**PC O-38:2**

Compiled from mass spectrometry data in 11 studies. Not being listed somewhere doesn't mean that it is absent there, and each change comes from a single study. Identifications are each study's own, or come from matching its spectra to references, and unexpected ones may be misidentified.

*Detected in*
colorectal tumor (Homo sapiens): 1 study
neuroblastoma PDX-derived organoid cells (Homo sapiens): 1 study
blood serum (Homo sapiens): 1 study
blood plasma (Homo sapiens): 1 study
corpus callosum (Homo sapiens): 1 study
monocyte-derived macrophages (Homo sapiens with Mycobacterium tuberculosis): 1 study
blood plasma (Macaca fascicularis with Plasmodium knowlesi): 1 study
bone marrow plasma (Macaca fascicularis with Plasmodium knowlesi): 1 study
blood plasma (Macaca mulatta with Plasmodium knowlesi): 1 study
gastrocnemius muscle (Mus musculus): 1 study
heart (Mus musculus): 1 study
blood plasma (Rattus norvegicus): 1 study

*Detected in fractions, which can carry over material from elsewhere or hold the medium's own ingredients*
bone marrow, blood plasma (Macaca mulatta with Plasmodium knowlesi): 1 study